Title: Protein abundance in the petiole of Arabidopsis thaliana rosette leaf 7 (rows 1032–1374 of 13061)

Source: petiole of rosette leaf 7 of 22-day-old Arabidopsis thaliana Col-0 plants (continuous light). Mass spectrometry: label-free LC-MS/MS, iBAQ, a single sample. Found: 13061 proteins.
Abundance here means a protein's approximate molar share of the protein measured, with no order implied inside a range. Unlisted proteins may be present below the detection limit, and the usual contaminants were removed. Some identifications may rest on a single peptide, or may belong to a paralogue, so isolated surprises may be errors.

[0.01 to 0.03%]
Acetate/butyrate--CoA ligase AAE7, peroxisomal (AAE7); Acetyl-CoA acetyltransferase 2 (ACCT2); ACD32.1; 1-aminocyclopropane-1-carboxylate oxidase 4 (ACO4); ACT1; Acyl-coenzyme A oxidase 4, peroxisomal (ACX4); Bifunctional aspartokinase/homoserine dehydrogenase 1, chloroplastic (AKHSDH1); Alanine--tRNA ligase (ALATS); Aminoaldehyde dehydrogenase ALDH10A9, peroxisomal (ALDH10A9); Acetolactate synthase, chloroplastic (ALS); APE1; Adenylyl-sulfate kinase 1, chloroplastic (APK1); ATP sulfurylase 2 (APS2); L-ascorbate peroxidase S, chloroplastic/mitochondrial (APXS); Probable apyrase 5 (APY5); Acireductone dioxygenase 3 (ARD3); ADP-ribosylation factor-like protein 8a (ARL8A); Basic blue protein (ARPN).
Aspartate aminotransferase 3, chloroplastic (ASP3); RNA-binding (RRM/RBD/RNP motifs) family protein (At1g01080); (thale cress) hypothetical protein (At1g01170); NAD(P)-binding Rossmann-fold superfamily protein (At1g01800); 1-aminocyclopropane-1-carboxylate oxidase 3 (At1g12010); Uncharacterized protein At1g15270 (At1g15270); T10F20.8 protein (At1g18070); Probable methyltransferase PMT2 (At1g26850); 2-oxoadipate dioxygenase/decarboxylase (At1g27030); Coatomer subunit epsilon-1 (At1g30630); AT1G41830 protein (At1g41830); (thale cress) hypothetical protein (At1g52510); AT1G56050; (thale cress) hypothetical protein (At1g56580); Alcohol dehydrogenase-like 4 (At1g64710); phosphoglucomutase (alpha-D-glucose-1,6-bisphosphate-dependent) (At1g70820); Endoglucanase 10 (At1g75680); Ubiquitin-fold modifier 1 (At1g77710).
EP1-like glycoprotein 1 (At1g78820); Eukaryotic translation initiation factor 4C (At2g04520); Methylthioribose-1-phosphate isomerase (At2g05830); Clathrin light chain 1 (At2g20760); AT2G24420 protein (At2g24420); Uncharacterized protein At2g27730, mitochondrial (At2g27730); Pathogenesis-related thaumatin superfamily protein (At2g28790); At2g32240/F22D22.1 (At2g32240); Uncharacterized protein At2g34460, chloroplastic (At2g34460); Berberine bridge enzyme-like 16 (At2g34810); Putative chloroplast RNA binding protein (At2g35410); Uncharacterized protein At2g39080 (At2g39080); Eukaryotic translation initiation factor 2 subunit alpha homolog (At2g40290); Nucleic acid-binding, OB-fold-like protein (At2g40660); Phospholipase A1-IIdelta (At2g42690); At2g44210/F4I1.2 (At2g44210); (thale cress) hypothetical protein (At2g44310); Expressed protein (At2g44640).
Thylakoid lumenal 15 kDa protein 1, chloroplastic (At2g44920); 3-phosphoshikimate 1-carboxyvinyltransferase, chloroplastic (At2g45300); Universal stress protein A-like protein (At3g01520); Probable NADH dehydrogenase [ubiquinone] 1 alpha subcomplex subunit 12 (At3g03100); Hydroxyproline-rich glycoprotein family protein (At3g03776); Probable pectate lyase 8 (At3g07010); Wound-induced basic protein (At3g07230); NADH dehydrogenase [ubiquinone] 1 alpha subcomplex subunit 6 (At3g12260); NAD(P)-binding Rossmann-fold superfamily protein (At3g20790); Transmembrane emp24 domain-containing protein p24beta3 (At3g22845); AT3G23570; Nascent polypeptide-associated complex subunit alpha-like protein 2 (At3g49470); Lipoyl-binding domain-containing protein (At3g56130); Enoyl reductase (ER) domain-containing protein (At3g56460); Cystathionine beta-lyase, chloroplastic (At3g57050); Phenylalanine--tRNA ligase, chloroplastic/mitochondrial (At3g58140); Uncharacterized protein AT4g09040 (At4g09040); Uncharacterized oxidoreductase At4g09670 (At4g09670).
(S)-ureidoglycine aminohydrolase cupin domain-containing protein (At4g10300); 3-hydroxyisobutyryl-CoA hydrolase-like protein 3, mitochondrial (At4g13360); AT4G17100; Acetylornithine deacetylase (At4g17830); Probable methyltransferase PMT14 (At4g18030); Phosphorylase superfamily protein (At4g24350); Uncharacterized protein (At4g25315); Thioredoxin-like 2-2, chloroplastic (At4g29670); Uncharacterized protein At4g31340 (At4g31340); Prolyl carboxypeptidase like protein (At4g36195); Haloacid dehalogenase-like hydrolase domain-containing protein At4g39970 (At4g39970); AT5G03880; Tropinone reductase homolog At5g06060 (At5g06060); Argininosuccinate lyase, chloroplastic (At5g10920); NADH dehydrogenase [ubiquinone] iron-sulfur protein 7, mitochondrial (At5g11770); Selenoprotein O (At5g13030); (thale cress) hypothetical protein (At5g14120); AT5G16660.
Rhodanese-like/PpiC domain-containing protein 12, chloroplastic (At5g19370); NAD-dependent epimerase/dehydratase domain-containing protein (At5g19440); AT5G37360; Glucan endo-1,3-beta-glucosidase 10 (At5g42100); Uncharacterized protein (At5g42765); NADH dehydrogenase [ubiquinone] 1 alpha subcomplex subunit 2 (At5g47890); CYP96A4 (At5g52320); AT5G54760; Putative 4-hydroxy-4-methyl-2-oxoglutarate aldolase 3 (At5g56260); Pyruvate kinase (At5g63680); AT5g66420/K1F13_7 (At5g66420); Thioredoxin X, chloroplastic (ATHX); ATP synthase subunit a, chloroplastic (atpI); ATSEH; Beta-adaptin-like protein B (BETAB-AD); Beta-D-xylosidase 4 (BXL4); Probable beta-D-xylosidase 7 (BXL7); Cinnamyl alcohol dehydrogenase 4 (CAD4).
Cytosolic calcium-binding protein 2 (CCaP2); T-complex protein 1 subunit zeta 2 (CCT6B); Chloroplast envelope quinone oxidoreductase homolog (CEQORH); Chloroplastic lipocalin (CHL); Chaperone protein ClpB3, chloroplastic (CLPB3); ATP-dependent Clp protease proteolytic subunit 6, chloroplastic (CLPP6); ATP-dependent Clp protease proteolytic subunit-related protein 3, chloroplastic (CLPR3); ATP-dependent Clp protease ATP-binding subunit CLPT2, chloroplastic (CLPT2); Cystine lyase CORI3 (CORI3); Cytochrome c oxidase subunit 5b-1, mitochondrial (COX5B-1); Cytochrome c oxidase subunit 5b-2, mitochondrial (COX5B-2); RNA-binding protein CP31B, chloroplastic (CP31B); Chaperonin 60 subunit beta 2, chloroplastic (CPN60B2); Protein CURVATURE THYLAKOID 1B, chloroplastic (CURT1B); Probable carboxylesterase 12 (CXE12); Cytochrome c1 1, heme protein, mitochondrial (CYC1-1); Cyclase-like protein 1 (CYCLASE1); Peptidyl-prolyl cis-trans isomerase CYP19-3 (CYP19-3).
Peptidyl-prolyl cis-trans isomerase CYP19-4 (CYP19-4); Peptidyl-prolyl cis-trans isomerase CYP37, chloroplastic (CYP37); Trans-cinnamate 4-monooxygenase (CYP73A5); Cysteine proteinase inhibitor 6 (CYS6); Cytochrome c-1 (CYTC-1); Bifunctional D-cysteine desulfhydrase/1-aminocyclopropane-1-carboxylate deaminase, mitochondrial (DCD); 3-dehydroquinate synthase, chloroplastic (DHQS); Phospho-2-dehydro-3-deoxyheptonate aldolase 1, chloroplastic (DHS1); Dicarboxylate transporter 2.1, chloroplastic (DIT2-1); Protein DJ-1 homolog B (DJ1B); Protein DJ-1 homolog D (DJ1D); Phragmoplastin DRP1A (DRP1A); Dynamin-2B (DRP2B); Eukaryotic translation initiation factor isoform 4G-1 (EIF(ISO)4G1); Eukaryotic translation initiation factor 6-2 (EIF6-2); Arginine--tRNA ligase, chloroplastic/mitochondrial (EMB1027); Early nodulin-like protein 14 (ENODL14); Early nodulin-like protein 15 (ENODL15).
Dehydrin ERD10 (ERD10); DnaJ protein ERDJ3B (ERDJ3B); Eukaryotic peptide chain release factor subunit 1-2 (ERF1-2); Expansin-A11 (EXPA11); Farnesoic acid carboxyl-O-methyltransferase (FAMT); Fatty-acid-binding protein 1 (FAP1); Ferredoxin C 1, chloroplastic (FDC1); Ferritin-4, chloroplastic (FER4); rRNA 2'-O-methyltransferase fibrillarin 1 (FIB1); Peptidyl-prolyl cis-trans isomerase FKBP13, chloroplastic (FKBP13); Peptidyl-prolyl cis-trans isomerase FKBP15-2 (FKBP15-2); Peptidyl-prolyl cis-trans isomerase FKBP16-4, chloroplastic (FKBP16-4); Leucine-rich repeat protein FLOR 1 (FLR1); Flavin-containing monooxygenase FMO GS-OX3 (FMOGS-OX3); Cell division protein FtsZ homolog 2-2, chloroplastic (FTSZ2-2); Fumarate hydratase 1, mitochondrial (FUM1); Gamma carbonic anhydrase 1, mitochondrial (GAMMACA1); Glyceraldehyde-3-phosphate dehydrogenase GAPC2, cytosolic (GAPC2).
Gibberellin-regulated protein 14 (GASA14); Glutamate dehydrogenase 1 (GDH1); Nitrogen regulatory protein P-II homolog (GLB1); Germin-like protein subfamily 2 member 1 (GLP4); Probable glutathione peroxidase 2 (GPX2); Probable phospholipid hydroperoxide glutathione peroxidase 6, mitochondrial (GPX6); 14-3-3-like protein GF14 mu (GRF9); Monothiol glutaredoxin-S14, chloroplastic (GRXS14); Bifunctional monothiol glutaredoxin-S16, chloroplastic (GRXS16); 2-hydroxyacyl-CoA lyase (HACL); Protein HHL1, chloroplastic (HHL1); ATP phosphoribosyltransferase 1, chloroplastic (HISN1A); Histidinol dehydrogenase, chloroplastic (HISN8); Hsp70-Hsp90 organizing protein 2 (HOP2); Chloroplastic import inner membrane translocase subunit HP30-2 (HP30-2); Homoserine kinase (HSK); Heat shock 70 kDa protein 10, mitochondrial (HSP70-10); Heat shock 70 kDa protein 17 (HSP70-17).
Heat shock 70 kDa protein 9, mitochondrial (HSP70-9); Aspartate--tRNA ligase 2, cytoplasmic (IBI1); Indole glucosinolate O-methyltransferase 4 (IGMT4); Importin subunit alpha-1 (IMPA1); 2-C-methyl-D-erythritol 2,4-cyclodiphosphate synthase, chloroplastic (ISPF); Aromatic aminotransferase ISS1 (ISS1); Jacalin-related lectin 5 (JAL5); 3-ketoacyl-CoA thiolase 5, peroxisomal (KAT5); 2-dehydro-3-deoxyphosphooctonate aldolase 1 (KDSA1); Chlorophyll a-b binding protein CP29.3, chloroplastic (LHCB4.3); Light-harvesting complex-like protein 3 isotype 2, chloroplastic (LIL3.2); Octanoyltransferase LIP2, mitochondrial (LIP2); Protein LPA3 (LPA3); Leucine-rich repeat extensin-like protein 5 (LRX5); Dihydrolipoyllysine-residue acetyltransferase component 1 of pyruvate dehydrogenase complex, mitochondrial (LTA3); GDSL esterase/lipase LTL1 (LTL1); Methylesterase 10 (MES10); MAR-binding filament-like protein 1 (MFP1).
MLP-like protein 31 (MLP31); Multiple organellar RNA editing factor 9, chloroplastic (MORF9); Membrane steroid-binding protein 1 (MSBP1); Protein MANNAN SYNTHESIS-RELATED 1 (MSR1); Acyl carrier protein 2, mitochondrial (MTACP2); NAD-dependent malic enzyme 1, mitochondrial (NAD-ME1); NAD-dependent malic enzyme 2, mitochondrial (NAD-ME2); NADH dehydrogenase [ubiquinone] iron-sulfur protein 2 (NAD7); NADH dehydrogenase [ubiquinone] iron-sulfur protein 3 (NAD9); NADP-dependent malic enzyme 1 (NADP-ME1); Acetylglutamate kinase, chloroplastic (NAGK); Nucleosome assembly protein 1;1 (NAP1;1); Cysteine desulfurase, mitochondrial (NIFS1); Phosphoethanolamine N-methyltransferase 1 (NMT1); Phosphoethanolamine N-methyltransferase 2 (NMT2); Vesicle-fusing ATPase (NSF); Thiohydroximate-O-sulfate sulfur/sulfate-lyase (nitrile-forming) NSP1 (NSP1); Outer envelope pore protein 24B, chloroplastic (OEP24B).
Hyperosmolality-gated Ca2+ permeable channel 3.1 (OSCA3.1); Dolichyl-diphosphooligosaccharide--protein glycosyltransferase subunit 1B (OST1B); Delta-1-pyrroline-5-carboxylate synthase B (P5CSB); Polyadenylate-binding protein 4 (PAB4); Polyadenylate-binding protein 8 (PAB8); Pectin acetylesterase 11 (PAE11); Anthranilate phosphoribosyltransferase, chloroplastic (PAT1); Patellin-2 (PATL2); Patellin-3 (PATL3); Glutathione gamma-glutamylcysteinyltransferase 1 (PCS1); PLASMODESMATA CALLOSE-BINDING PROTEIN 1 (PDCB1); Protein disulfide isomerase-like 1-2 (PDIL1-2); Peroxidase 39 (PER39); Pyrophosphate--fructose 6-phosphate 1-phosphotransferase subunit alpha 1 (PFP-ALPHA1); Pyrophosphate--fructose 6-phosphate 1-phosphotransferase subunit alpha 2 (PFP-ALPHA2); Pyrophosphate--fructose 6-phosphate 1-phosphotransferase subunit beta 1 (PFP-BETA1); Glucose-6-phosphate isomerase 1, chloroplastic (PGI1); Glucose-6-phosphate isomerase, cytosolic (PGIC).
PGR5-like protein 1A, chloroplastic (PGRL1A); Protein POST-ILLUMINATION CHLOROPHYLL FLUORESCENCE INCREASE, chloroplastic (PIFI); Probable pectinesterase/pectinesterase inhibitor 44 (PME44); Photosynthetic NDH subunit of subcomplex B 2, chloroplastic (PNSB2); Proton pump-interactor 1 (PPI1); Photosystem I reaction center subunit IV B, chloroplastic (PSAE2); Protein-tyrosine-phosphatase PTP1 (PTP1); Transcription factor Pur-alpha 1 (PURA1); Dihydropyrimidine dehydrogenase (NADP(+)), chloroplastic (PYD1); Abscisic acid receptor PYL1 (PYL1); Abscisic acid receptor PYR1 (PYR1); Dihydroorotase, mitochondrial (PYR4); Ras-related protein RABA1c (RABA1C); Ras-related protein RABD2b (RABD2B); Ubiquitin receptor RAD23d (RAD23D); Rubisco accumulation factor 1.1, chloroplastic (RAF1.1); Glycine-rich RNA-binding protein 2, mitochondrial (RBG2); Glycine-rich RNA-binding protein 5, mitochondrial (RBG5).
Protein RETICULATA-RELATED 4, chloroplastic (RER4); Ferredoxin--NADP reductase, root isozyme 1, chloroplastic (RFNR1); UDP-arabinopyranose mutase 1 (RGP1); Probable UDP-arabinopyranose mutase 4 (RGP4); DEAD-box ATP-dependent RNA helicase 38 (RH38); RIC7; Protein RISC-INTERACTING CLEARING 3'-5' EXORIBONUCLEASE 1 (RICE1); Large ribosomal subunit protein eL14z (RPL14A); Large ribosomal subunit protein eL18y (RPL18B); Large ribosomal subunit protein uL23cz/uL23cy (rpl23-A); Large ribosomal subunit protein eL27x (RPL27C); Large ribosomal subunit protein eL32y (RPL32B); Large ribosomal subunit protein eL34z (RPL34A); Large ribosomal subunit protein eL36z (RPL36A); Large ribosomal subunit protein uL18y (RPL5B); 26S proteasome non-ATPase regulatory subunit 4 homolog (RPN10); 26S proteasome non-ATPase regulatory subunit 8 homolog A (RPN12A); 26S proteasome non-ATPase regulatory subunit 2 homolog A (RPN1A).
26S proteasome non-ATPase regulatory subunit 1 homolog A (RPN2A); 26S proteasome non-ATPase regulatory subunit 3 homolog A (RPN3A); Large ribosomal subunit protein P2y (RPP2B); Small ribosomal subunit protein eS12z (RPS12A); Small ribosomal subunit protein uS14c (rps14); Small ribosomal subunit protein bS18c (rps18); Small ribosomal subunit protein eS19x (RPS19C); Small ribosomal subunit protein eS25w (RPS25E); Small ribosomal subunit protein uS3z (RPS3A); 26S proteasome regulatory subunit 4 homolog A (RPT2A); 26S proteasome regulatory subunit 6A homolog B (RPT5B); Ribosome-recycling factor, chloroplastic (RRF); Reticulon-like protein B2 (RTNLB2); Small COPII coat GTPase SAR1B (SAR1B); Selenium-binding protein 1 (SBP1); Subtilisin-like protease SBT3.13 (SBT3.13); Subtilisin-like protease SBT4.1 (SBT4.1); Sterol carrier protein 2 (SCP2).
Serine carboxypeptidase-like 35 (SCPL35); Serine carboxypeptidase-like 46 (SCPL46); Stromal cell-derived factor 2-like protein (SDF2); (+)-neomenthol dehydrogenase (SDR1); Short-chain dehydrogenase/reductase SDRA (SDRA); Protein transport protein SEC13 homolog A (SEC13A); Protein translocase subunit SECA1, chloroplastic (SECA1); Serine hydroxymethyltransferase 3, chloroplastic (SHM3); sks4; Cycloartenol-C-24-methyltransferase (SMT1); 24-methylenesterol C-methyltransferase 2 (SMT2); Spermidine synthase 2 (SPDSYN2); Starch synthase 1, chloroplastic/amyloplastic (SS1); Protein STRICTOSIDINE SYNTHASE-LIKE 10 (SSL10); Nucleoid-associated protein At2g24020, chloroplastic (STIC2); Rhodanese-like domain-containing protein 11, chloroplastic (STR11); Thiosulfate/3-mercaptopyruvate sulfurtransferase 2 (STR2); Rhodanese-like domain-containing protein 9, chloroplastic (STR9).
Asparagine--tRNA ligase, cytoplasmic 1 (SYNC1); Phosphomethylpyrimidine synthase, chloroplastic (THIC); Threonine--tRNA ligase, mitochondrial 1 (THRRS); Protein TIC 22, chloroplastic (TIC22); Protein TIC 55, chloroplastic (TIC55); Eukaryotic translation initiation factor 3 subunit A (TIF3A1); Eukaryotic translation initiation factor 3 subunit B (TIF3B1); Eukaryotic translation initiation factor 3 subunit E (TIF3E1); Transmembrane 9 superfamily member 3 (TMN3); Tripeptidyl-peptidase 2 (TPP2); Thioredoxin H2 (TRX2); Thioredoxin H5 (TRX5); Tryptophan synthase beta chain 1, chloroplastic (TSB1); Ribonuclease TUDOR 2 (TSN2); Tubulin beta-7 chain (TUBB7); Ubiquitin-conjugating enzyme E2 2 (UBC2); Oligouridylate-binding protein 1C (UBP1C); Ubiquitin-conjugating enzyme E2 variant 1D (UEV1D).
UDP-glucose 6-dehydrogenase 3 (UGD3); Flavonol-3-O-rhamnosyltransferase (UGT78D1); UDP-glycosyltransferase 87A1 (UGT87A1); UDP-glycosyltransferase 88A1 (UGT88A1); Stress-response A/B barrel domain-containing protein UP3 (UP3); Uracil phosphoribosyltransferase, chloroplastic (UPP); Vesicle-associated membrane protein 721 (VAMP721); Mitochondrial outer membrane protein porin 4 (VDAC4); 3-oxo-Delta(4,5)-steroid 5-beta-reductase (VEP1); V-type proton ATPase subunit B2 (VHA-B2); V-type proton ATPase subunit F (VHA-F); V-type proton ATPase subunit G1 (VHA-G1); Villin-2 (VLN2); Vacuolar protein sorting-associated protein 29 (VPS29); Vacuolar-sorting receptor 4 (VSR4); LIM domain-containing protein WLIM1 (WLIM1); Xylulose kinase 2 (XK2); Xylose isomerase (XYLA).
Photosystem I assembly protein Ycf4 (ycf4).